Cer 42:2;O2

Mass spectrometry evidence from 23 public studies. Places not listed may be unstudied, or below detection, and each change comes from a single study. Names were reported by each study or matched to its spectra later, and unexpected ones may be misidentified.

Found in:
- blood serum (Homo sapiens) — 3 studies
- blood plasma (Homo sapiens) — 3 studies
- blood serum (Rattus norvegicus) — 2 studies
- skeletal muscle (Homo sapiens) — 1 study
- heart left ventricle (Homo sapiens) — 1 study
- colorectal tumor (Homo sapiens) — 1 study
- breast milk (Homo sapiens) — 1 study
- HepG2 cells (Homo sapiens) — 1 study
- esophageal squamous cell carcinoma cells (Homo sapiens) — 1 study
- cancer-associated adipocytes (Mus musculus) — 1 study
- gastrocnemius muscle (Mus musculus) — 1 study
- blood plasma (Mus musculus) — 1 study
- C2C12 cells (Mus musculus) — 1 study
- heart (Mus musculus) — 1 study
- brain (Mus musculus) — 1 study
- inner ear (Mus musculus) — 1 study
- brown adipose tissue (Mus musculus) — 1 study
- liver (Mus musculus) — 1 study